== Metabolites detected in cultured Thalassiosira diatom cells by GC-MS ==

Cultures of the centric diatom Thalassiosira were harvested in mid-exponential growth. The cell pellets were freeze-dried, extracted in methanol and analysed by gas chromatography-mass spectrometry after trimethylsilyl derivatization. The profiles were used to characterise the organic matter this phytoplankter offers to the bacteria and archaea that swim towards it.

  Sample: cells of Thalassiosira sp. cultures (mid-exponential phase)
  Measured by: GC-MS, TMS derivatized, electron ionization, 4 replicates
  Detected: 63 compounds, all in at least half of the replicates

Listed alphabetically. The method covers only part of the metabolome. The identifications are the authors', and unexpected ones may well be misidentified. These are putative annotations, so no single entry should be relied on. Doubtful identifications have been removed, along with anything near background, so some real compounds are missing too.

2-Keto-gluconic acid; Alanine; Arabinose; Arachidic acid; Aspartic acid; Capric acid; Citric acid; Erythronic acid; Ethanolamine; FA 16:1; Fructose; Fructose 6-phosphate; Fucose; Fucosterol; Fumaric acid; Galactonic acid; Galactosylglycerol; Gluconic acid; Gluconolactone; Glucose; Glucose 6-phosphate; Glutamic acid; Glutaric acid; Glyceric acid; Glycerol 2-phosphate; Glycerol 3-phosphate; Glycine; Glycolic acid.
Gulonic acid; Heptadecanoic acid; Heptanoic acid; Inositol; Isoleucine; Lactic acid; Leucine; Linoleic acid; Malic acid; Maltose; Mannose; MG 16:0; Myristic acid; Nicotinamide; Nicotinic acid; Nonanoic acid; Palmitic acid; Pentadecanoic acid; Phenylalanine; Phosphate; Phytol; Pipecolic acid; Proline; Putrescine; Ribonic acid; Ribose; Serine; Stearic acid.
Succinic acid; Threonic acid; Threonine; Tocopherol; Urea; Valine; Xylose.

The list covers central metabolism: amino acids such as alanine, glutamic acid, proline and the branched-chain amino acids, sugar phosphates (glucose 6-phosphate, fructose 6-phosphate, glycerol 3-phosphate), and TCA-cycle acids (citric, malic, fumaric, succinic). Chloroplast-related compounds include phytol and tocopherol, and fucosterol, a sterol that occurs in some diatoms, was detected. Pellets were not described as washed, so some compounds may partly reflect the surrounding seawater medium.